== Tauroursodeoxycholic acid ==

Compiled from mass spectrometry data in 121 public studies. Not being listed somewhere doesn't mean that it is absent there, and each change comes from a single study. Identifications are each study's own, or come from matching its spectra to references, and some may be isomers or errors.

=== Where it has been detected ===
• blood serum (Mus musculus) | 18 studies
• liver (Mus musculus) | 16 studies
• blood serum (Homo sapiens) | 15 studies
• feces (Mus musculus) | 14 studies
• blood plasma (Homo sapiens) | 12 studies
• feces (Homo sapiens) | 8 studies
• blood serum (Rattus norvegicus) | 7 studies
• cecal contents (Mus musculus) | 6 studies
• blood plasma (Mus musculus) | 5 studies
• colon contents (Mus musculus) | 3 studies
• meconium (Homo sapiens) | 2 studies
• heart (Mus musculus) | 2 studies
• intestinal contents (Mus musculus) | 2 studies
• colon (Mus musculus) | 2 studies
• feces (Rattus norvegicus) | 2 studies
• liver (Rattus norvegicus) | 2 studies
• jejunal contents (Sus scrofa) | 2 studies
• blood plasma (Canis lupus familiaris) | 1 study
• cecal contents (Gallus gallus) | 1 study
• liver (Homo sapiens) | 1 study
• heart left ventricle (Mus musculus) | 1 study
• jejunum (Mus musculus) | 1 study
• liver tumor (Mus musculus) | 1 study
• colorectal tumor (Mus musculus) | 1 study
• gut contents (Mus musculus) | 1 study
• visceral white adipose tissue (Mus musculus) | 1 study
• placenta (Mus musculus) | 1 study
• blood serum (Mus musculus with Babesia microti) | 1 study
• quadriceps muscle (Mus musculus) | 1 study
• brain (Mus musculus) | 1 study
• ileal contents (Rattus norvegicus) | 1 study
• blood plasma (Rattus norvegicus) | 1 study
• intestinal contents (Salmo salar) | 1 study
• blood serum (Sus scrofa) | 1 study
• jejunal contents (Sus scrofa with Limosilactobacillus reuteri) | 1 study
• cecal content (Sus scrofa) | 1 study
• jejunal contents (Sus scrofa with Limosilactobacillus vaginalis) | 1 study

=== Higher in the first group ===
• human EDTA blood plasma from adults in HLA-identical sibling stem cell transplant pairs | transplant recipients without GVHD (day 90) vs healthy sibling donors | 4.2× (n=30)
• human EDTA blood plasma from adults in HLA-identical sibling stem cell transplant pairs | transplant recipients at acute GVHD onset vs healthy sibling donors | 5.7× (n=26)
• blood plasma of patients with non-severe COVID-19 | 30 days after discharge vs acute COVID-19 | 1.9× (n=40)
• serum of male ApoE-/- mice fed a high-choline diet | nano-functionalized LGG (PDMF@LGG) vs saline, on high-choline diet | 2× (n=3)
• human blood serum | liver cirrhosis vs healthy | 18× (n=26)
• blood serum of adults | end-stage renal disease vs healthy | 2.1× (n=68)
• serum of female BALB/c mice | Babesia microti infection, 9 days vs non-infected | 5.7× (n=8)
• caecal contents of juvenile BALB/c mice | LPS+OVA airway inflammation vs PBS control, females | 4.5× (n=5)
• caecal content of male C57BL/6J mice | high-fat diet vs normal diet, 3 days | 3.4× (n=4)
• feces of female C57BL/6J mice | vancomycin vs saline, day 7 | 3.3× (n=5)
• feces of female C57BL/6J mice | linezolid vs saline, day 7 | 3.3× (n=5)
• feces (colonic contents) of male Sprague-Dawley rats | high-fat diet vs standard diet (18 weeks) | 4.3× (n=5)
• feces of mice | NAFLD-inducing high-fat diet vs normal diet | 3.7× (n=6)
• feces of mice | gefitinib vs untreated, NSCLC model | 3.6× (n=3)
• human feces | inflammatory bowel disease vs healthy controls | 17× (n=43)
• feces of female C57BL/6J mice | antibiotic treatment vs untreated | 67× (n=8)
• jejunal contents of neonatal piglets | oral L. vaginalis strain 244 vs PEDV infection alone | 1.9× (n=3)

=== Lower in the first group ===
• blood plasma of 40-week-old rats | spontaneously hypertensive rats vs Wistar-Kyoto rats | 4.1× (n=6)
• cecal content of 7-week-old female C57BL/6 mice | Envigo (hyperparasitemia-susceptible) vs Jackson (resistant) vendor mice | 5.4× (n=6)
• liver of adult male C57BL/6J mice | high-fat diet vs standard diet, NQO1 transgenic | 3.9× (n=5)